PS 36:1

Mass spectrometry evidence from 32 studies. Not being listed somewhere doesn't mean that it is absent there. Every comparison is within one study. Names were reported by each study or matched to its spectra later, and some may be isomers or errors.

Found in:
* liver (Mus musculus) | 3 studies
* blood plasma (Homo sapiens) | 2 studies
* skin (Anas platyrhynchos) | 1 study
* wing (Bombyx mori) | 1 study
* lung (Canis lupus familiaris) | 1 study
* lung (Canis lupus familiaris with Toxocara canis) | 1 study
* CHO-K1 cells (Cricetulus griseus) | 1 study
* foreskin fibroblasts (Homo sapiens) | 1 study
* MDA-MB-468 cells (Homo sapiens) | 1 study
* skeletal muscle (Homo sapiens) | 1 study
* heart left ventricle (Homo sapiens) | 1 study
* urine (Homo sapiens) | 1 study
* N/TERT-1 cells (Homo sapiens) | 1 study
* colorectal cancer organoids (Homo sapiens) | 1 study
* THP-1 macrophages (Homo sapiens) | 1 study
* esophageal squamous cell carcinoma cells (Homo sapiens) | 1 study
* brain organoids (Homo sapiens) | 1 study
* OVCAR-8 cells (Homo sapiens) | 1 study
* gastrocnemius muscle (Mus musculus) | 1 study
* C2C12 cells (Mus musculus) | 1 study
* hepatocytes (Mus musculus) | 1 study
* heart (Mus musculus) | 1 study
* colorectal tumor (Mus musculus) | 1 study
* inner ear (Mus musculus) | 1 study
* brown adipose tissue (Mus musculus) | 1 study
* trigeminal nerve (Mus musculus) | 1 study
* cultured cells (Saccharomyces cerevisiae) | 1 study
* cultured cells (Schizosaccharomyces pombe) | 1 study

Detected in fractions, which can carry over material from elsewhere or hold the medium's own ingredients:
* BV-2 cells, culture medium (Mus musculus) | 1 study
* SK-N-SH cells, virions (Tick-borne encephalitis virus with Homo sapiens) | 1 study

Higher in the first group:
* Schizosaccharomyces pombe cells; cwh43 G753R mutant vs wild type: 2.2× (n=4)

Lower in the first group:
* colorectal tumours of AOM/DSS-treated female C57BL/6J mice; Peptostreptococcus stomatis vs no bacterial intervention: 4.7× (n=3)
* colorectal tumours of AOM/DSS-treated female C57BL/6J mice; Faecalibacterium prausnitzii plus Peptostreptococcus stomatis vs no bacterial intervention: 6.6× (n=3)